Title: Daifu decoction versus water in the colon of mice with DSS-induced colitis

Male C57BL/6 mice received 2.5% dextran sulfate sodium in drinking water for 7 days to induce colitis. From day 4, one group was gavaged daily with Daifu decoction (6.4 g/kg), a traditional Chinese herbal formula derived from Lizhong decoction, and the other group received water. The formula contains aconite root, dried ginger, cassia bark, indigo naturalis, Sanguisorba root, licorice and Agrimonia. Colon tissue collected on day 11 was profiled by untargeted LC-MS/MS.

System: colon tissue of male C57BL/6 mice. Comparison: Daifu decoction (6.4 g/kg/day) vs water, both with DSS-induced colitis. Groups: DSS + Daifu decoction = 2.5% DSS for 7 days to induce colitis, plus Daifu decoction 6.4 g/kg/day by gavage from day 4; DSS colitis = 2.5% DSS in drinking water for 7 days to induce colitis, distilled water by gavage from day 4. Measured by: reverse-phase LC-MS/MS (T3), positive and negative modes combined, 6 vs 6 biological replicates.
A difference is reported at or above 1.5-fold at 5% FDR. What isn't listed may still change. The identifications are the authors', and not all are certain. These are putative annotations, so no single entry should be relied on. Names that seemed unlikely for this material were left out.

Of 360 compounds tested, none was higher and 2 lower in “DSS + Daifu decoction” than in “DSS colitis”.

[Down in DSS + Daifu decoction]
Molecule	Fold	Consistent replicates
PE 18:0_18:1	4.3-fold	6/6
PC 18:1_18:1	3.8-fold	6/6

Two membrane phospholipids, PE 18:0_18:1 and PC 18:1_18:1, passed the test, and both were lower with the decoction.